# Oxalic acid

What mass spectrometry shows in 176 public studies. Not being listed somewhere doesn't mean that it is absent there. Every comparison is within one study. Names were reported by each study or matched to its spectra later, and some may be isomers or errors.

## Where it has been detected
• blood plasma (Homo sapiens) | 17 studies
• feces (Homo sapiens) | 15 studies
• blood serum (Mus musculus) | 13 studies
• feces (Mus musculus) | 12 studies
• blood serum (Homo sapiens) | 11 studies
• liver (Mus musculus) | 6 studies
• urine (Homo sapiens) | 4 studies
• cecal contents (Mus musculus) | 4 studies
• rumen fluid (Bos taurus) | 3 studies
• saliva (Homo sapiens) | 3 studies
• blood serum (Sus scrofa) | 3 studies
• leaf (Camellia sinensis) | 2 studies
• rumen fluid (Capra hircus) | 2 studies
• breast milk (Homo sapiens) | 2 studies
• shoot (Lotus japonicus) | 2 studies
• blood plasma (Mus musculus) | 2 studies
• brain (Mus musculus) | 2 studies
• leaf (Nicotiana tabacum) | 2 studies
• grain (Oryza sativa) | 2 studies
• blood serum (Rattus norvegicus) | 2 studies
• urine (Rattus norvegicus) | 2 studies
• cultured cells (Acinetobacter baumannii) | 1 study
• leaf (Amaranthus caudatus) | 1 study
• seed (Amaranthus caudatus) | 1 study
• leaf (Amaranthus cruentus) | 1 study
• seed (Amaranthus cruentus) | 1 study
• leaf (Amaranthus hypochondriacus) | 1 study
• seed (Amaranthus hypochondriacus) | 1 study
• root (Arabidopsis thaliana) | 1 study
• seed (Arabidopsis thaliana) | 1 study
• conidia (Aspergillus nidulans) | 1 study
• taproot (Beta vulgaris) | 1 study
• blood plasma (Bos taurus) | 1 study
• jejunal contents (Bos taurus) | 1 study
• urine (Bos taurus) | 1 study
• mesophyll cells (Brassica napus) | 1 study
• tea infusion (Camellia sinensis) | 1 study
• cultured cells (Candida glabrata) | 1 study
• blood plasma (Capra hircus) | 1 study
• feces (Capra hircus) | 1 study
• cultured cells (Chlamydomonas reinhardtii) | 1 study
• hypocotyl (Cucurbita moschata) | 1 study
• root (Cucurbita pepo) | 1 study
• larva (Danio rerio) | 1 study
• cultured cells (Edwardsiella tarda) | 1 study
• blood plasma (Equus caballus) | 1 study
• intestinal contents (Gallus gallus) | 1 study
• cecal contents (Gallus gallus) | 1 study
• fruit peel (Garcinia mangostana) | 1 study
• fruit flesh (Garcinia mangostana) | 1 study
• leaf (Ginkgo biloba) | 1 study
• hypocotyl (Glycine max with Rhizoctonia solani) | 1 study
• leaf (Glycine soja) | 1 study
• root (Glycine soja) | 1 study
• colostrum (Homo sapiens) | 1 study
• synovial fluid (Homo sapiens) | 1 study
• biliary organoids (Homo sapiens) | 1 study
• U2OS cells (Homo sapiens) | 1 study
• skin (Homo sapiens) | 1 study
• patient-derived xenograft tumor (Homo sapiens with Mus musculus) | 1 study
• breast tumor (Homo sapiens) | 1 study
• glioblastoma xenograft (Homo sapiens with Mus musculus) | 1 study
• neuroepithelial stem cells (Homo sapiens) | 1 study
• pancreas (Homo sapiens) | 1 study
• beer residue (Hordeum vulgare with Triticum dicoccon) | 1 study
• leaf (Hordeum vulgare) | 1 study
• grain (Hordeum vulgare) | 1 study
• fruit pulp (Hylocereus monacanthus x Hylocereus undatus) | 1 study
• shoot (Lotus burttii) | 1 study
• shoot (Lotus corniculatus) | 1 study
• shoot (Lotus creticus) | 1 study
• shoot (Lotus filicaulis) | 1 study
• shoot (Lotus tenuis) | 1 study
• shoot (Lotus uliginosus) | 1 study
• flower bud (Malus domestica) | 1 study
• seed (Medicago truncatula) | 1 study
• hepatocellular carcinoma (Mus musculus) | 1 study
• feces (Mus musculus with Rhizopus microsporus) | 1 study
• kidney (Mus musculus) | 1 study
• lung (Mus musculus) | 1 study
• liver tumor (Mus musculus) | 1 study
• gut contents (Mus musculus) | 1 study
• stomach (Mus musculus) | 1 study
• epididymal white adipose tissue (Mus musculus) | 1 study
• visceral white adipose tissue (Mus musculus) | 1 study
• placenta (Mus musculus) | 1 study
• fetal serum (Mus musculus) | 1 study
• cerebral cortex (Mus musculus) | 1 study
• urine (Mus musculus) | 1 study
• colon contents (Mus musculus) | 1 study
• striatum (Mus musculus) | 1 study
• heart (Mus musculus) | 1 study
• leaf (Nicotiana tabacum with Enterobacter hormaechei) | 1 study
• blood serum (Ovis aries) | 1 study
• root (Paeonia lactiflora) | 1 study
• fibrous root (Panax notoginseng) | 1 study
• root (Panicum virgatum with Laccaria bicolor) | 1 study
• rhizome (Paris polyphylla) | 1 study
• hepatopancreas (Penaeus vannamei) | 1 study
• phloem (Populus tremula) | 1 study
• cambium (Populus tremula) | 1 study
• expanding xylem (Populus tremula) | 1 study
• mature xylem (Populus tremula) | 1 study
• root (Populus x canescens) | 1 study
• root (Populus x canescens with Paxillus involutus) | 1 study
• liver (Rattus norvegicus) | 1 study
• colon (Rattus norvegicus) | 1 study
• cecal content (Rattus norvegicus) | 1 study
• kidney (Rattus norvegicus) | 1 study
• leaf (Solanum tuberosum) | 1 study
• tuber (Solanum tuberosum) | 1 study
• cultured cells (Staphylococcus aureus) | 1 study
• colon contents (Sus scrofa) | 1 study
• heart (Sus scrofa) | 1 study
• leaf (Withania somnifera) | 1 study
• agricultural soil (microbial community) | 1 study
• forest soil (microbial community) | 1 study
• rhizosphere soil (microbial community) | 1 study
• fermented soybean (microbial community with Glycine max) | 1 study
• fermented vegetable (microbial community with Brassica napus with Allium chrysanthum) | 1 study
• hot spring microbial mat (microbial community) | 1 study
• supragingival dental plaque (microbial community with Homo sapiens) | 1 study

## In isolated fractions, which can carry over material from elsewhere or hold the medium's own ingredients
• leaf surface, surface wash (Arabidopsis thaliana) | 1 study
• flower, culture medium (Dendrobium officinale) | 1 study
• cultured cells, culture medium (Enterococcus faecalis) | 1 study
• fruit, extracellular vesicles (Hippophae rhamnoides) | 1 study
• cultured cells, culture medium (Klebsiella aerogenes) | 1 study
• cultured cells, culture medium (Morganella morganii) | 1 study
• root, root exudates (Musa acuminata) | 1 study
• cultured cells, culture medium (Proteus mirabilis) | 1 study
• cultured cells, culture medium (Providencia stuartii) | 1 study
• cultured cells, culture medium (Rhizopus microsporus) | 1 study
• cultured cells, culture medium (Staphylococcus aureus) | 1 study

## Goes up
• ASN2 deletion vs wild type [Candida glabrata cells cultured in DMEM for 3 h]: 4.5x (n=6)
• inflammatory bowel disease vs healthy controls [human feces]: 2.1x (n=43)
• cultivar Emerald Tassels vs Coral Fountain [leaves of 2-month-old greenhouse-grown Amaranthus caudatus plants]: 1.6x (n=3)
• hydrogen-rich water vs water, both with 200 mM NaCl (1 day) [roots of Cucurbita pepo cv. Xinhu 105 seedlings]: 15x (n=3)
• 50 mM NaCl from day 8 vs no salt [shoots of soil-grown Lotus japonicus Gifu plants at 28 days]: 2.3x (n=6)
• NaCl stepwise to 100 mM vs no salt [shoots of soil-grown Lotus japonicus Gifu plants at 28 days]: 3.8x (n=6)
• NaCl stepwise to 150 mM vs no salt [shoots of soil-grown Lotus japonicus Gifu plants at 28 days]: 2.6x (n=6)
• 25 mM NaCl from germination vs no salt [shoots of soil-grown Lotus japonicus Gifu plants at 28 days]: 3.1x (n=5)
• 75 mM NaCl from germination vs no salt [shoots of soil-grown Lotus japonicus Gifu plants at 28 days]: 2.3x (n=4)

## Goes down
• ultra-processed diet vs unprocessed diet (2 weeks each, crossover) [fasting blood plasma of adults in an inpatient feeding trial]: 1.7x (n=20)
• transplant recipients at acute GVHD onset vs healthy sibling donors [human EDTA blood plasma from adults in HLA-identical sibling stem cell transplant pairs]: 1.7x (n=26)
• after maximal exercise vs at rest, untrained men [venous blood serum of healthy adult men]: 2.1x (n=7)
• after maximal exercise vs at rest, endurance athletes [venous blood serum of healthy adult men]: 2x (n=11)
• after maximal exercise vs at rest, natural bodybuilders [venous blood serum of healthy adult men]: 1.6x (n=9)
• after maximal exercise vs at rest, sprinters [venous blood serum of healthy adult men]: 2.7x (n=8)
• critical vs asymptomatic COVID-19 [serum of adult COVID-19 patients without major comorbidities]: 3.4x (n=5)
• 1 mM L-asparagine vs unsupplemented, both ASN2 deletion [Candida glabrata cells cultured in DMEM for 3 h]: 4x (n=6)
• multiplex Hd2/Hd4/Hd5/GS3/GN1a/Sd1 mutant vs wild type [dehusked grain of Hassawi red rice (Oryza sativa)]: 1.6x (n=3)
• cultivar Hopi Red Dye vs Golden Giant [leaves of 2-month-old greenhouse-grown Amaranthus cruentus plants]: 1.8x (n=3)
• 200 mM NaCl vs water (1 day) [roots of Cucurbita pepo cv. Xinhu 105 seedlings]: 3.5x (n=3)
• stepwise NaCl to 100 mM vs no salt [shoots of 28-day-old soil-grown Lotus japonicus Gifu plants]: 2.5x (n=7)
• 50 mM NaCl from germination vs no salt [shoots of 28-day-old soil-grown Lotus japonicus Gifu plants]: 2.7x (n=7)
• ultra-processed diet vs unprocessed diet (2 weeks each, crossover) [urine (spot and 24-h) of adults in an inpatient feeding trial]: 1.8x (n=20)

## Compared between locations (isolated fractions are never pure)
• expanding xylem vs cambium [tangential cryosections of the stem wood-forming zone of mature Populus tremula trees]: 1.6x lower (n=5)